DG 32:0

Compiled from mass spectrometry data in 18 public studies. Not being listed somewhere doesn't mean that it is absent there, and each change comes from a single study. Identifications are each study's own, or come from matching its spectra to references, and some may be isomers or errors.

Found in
• blood plasma (Homo sapiens) [2 studies]
• skeletal muscle (Homo sapiens) [1 study]
• heart left ventricle (Homo sapiens) [1 study]
• neuroblastoma PDX-derived organoid cells (Homo sapiens) [1 study]
• breast milk (Homo sapiens) [1 study]
• OVCAR-8 cells (Homo sapiens) [1 study]
• gastrocnemius muscle (Mus musculus) [1 study]
• C2C12 cells (Mus musculus) [1 study]
• heart (Mus musculus) [1 study]
• inner ear (Mus musculus) [1 study]
• brown adipose tissue (Mus musculus) [1 study]
• liver (Mus musculus) [1 study]
• cultured cells (Mycolicibacterium smegmatis) [1 study]
• cultured cells (Saccharomyces cerevisiae) [1 study]

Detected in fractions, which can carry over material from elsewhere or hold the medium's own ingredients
• cultured cells, extracellular vesicles (Bacillus cereus) [1 study]
• brain, synaptic junctions (Mus musculus) [1 study]
• brain, crude synaptosomal fraction (Rattus norvegicus) [1 study]
• brain, synaptosomes (Rattus norvegicus) [1 study]
• brain, synaptic junctions (Rattus norvegicus) [1 study]

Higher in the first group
• MBOAT7 sgRNA vs non-targeting sgRNA, both with empty vector [human OVCAR-8 ovarian carcinoma cells]: 1.5x (n=3)

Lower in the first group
• TOFA (8 h) vs DMSO [SV40 large T-immortalized mouse embryonic fibroblasts]: 3.2x (n=3)
• TOFA plus erastin vs erastin alone (8 h) [SV40 large T-immortalized mouse embryonic fibroblasts]: 4.6x (n=3)